== Glu-Cys ==

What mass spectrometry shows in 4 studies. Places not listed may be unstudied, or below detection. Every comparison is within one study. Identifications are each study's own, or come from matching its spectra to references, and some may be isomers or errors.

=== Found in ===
  gut (Eisenia fetida) [1 study]
  jejunal contents (Gallus gallus) [1 study]
  biliary organoids (Homo sapiens) [1 study]
  liver (Mus musculus) [1 study]